Annotated phenolic metabolites in dried leaves of Chuquiraga spinosa

Chuquiraga spinosa is a spiny Andean shrub in the Barnadesioideae, an early-diverging subfamily of the Asteraceae. Its dried leaves were extracted with aqueous ethanol, defatted with hexane and analysed by UHPLC-Orbitrap mass spectrometry. This was part of a screen for inhibitors of Leishmania major dihydroorotate dehydrogenase, an enzyme in the parasite's pyrimidine synthesis.

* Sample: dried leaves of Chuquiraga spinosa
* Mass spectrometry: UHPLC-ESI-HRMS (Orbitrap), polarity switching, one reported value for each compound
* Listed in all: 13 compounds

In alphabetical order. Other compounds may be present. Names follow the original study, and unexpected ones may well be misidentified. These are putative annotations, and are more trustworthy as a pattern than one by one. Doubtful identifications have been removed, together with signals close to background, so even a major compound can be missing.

* 1,5-Dicaffeoylquinic acid
* 3,5-Dicaffeoylquinic acid
* 4,5-Dicaffeoylquinic acid
* 5-Caffeoylquinic acid
* 5-O-Feruloylquinic acid
* Astragalin
* Cryptochlorogenic acid
* Isochlorogenic acid B
* Kaempferol 3-O-rutinoside
* Methyl 5-O-caffeoylquinate
* Pinocembrin
* Quercetin 3-O-glucuronide
* Rutin

Most annotated compounds fall into two groups. The first is caffeoylquinic acids (chlorogenic acid isomers and several dicaffeoylquinic acids), and the second is flavonol glycosides such as rutin, kaempferol 3-O-rutinoside and quercetin 3-O-glucuronide. The flavanone aglycone pinocembrin was also annotated. Positional isomers of caffeoylquinic acids are hard to tell apart by mass spectrometry, so those assignments are tentative.